Title: PE O-36:4

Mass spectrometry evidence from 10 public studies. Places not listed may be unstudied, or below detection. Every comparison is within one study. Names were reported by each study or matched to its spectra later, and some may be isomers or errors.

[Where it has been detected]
• blood serum (Homo sapiens)  2 studies
• CHO-K1 cells (Cricetulus griseus)  1 study
• neuroblastoma PDX-derived organoid cells (Homo sapiens)  1 study
• brain organoids (Homo sapiens)  1 study
• inguinal white adipose tissue (Mus musculus)  1 study
• C2C12 cells (Mus musculus)  1 study
• brown adipose tissue (Mus musculus)  1 study
• cerebral cortex (Mus musculus)  1 study
• liver (Mus musculus)  1 study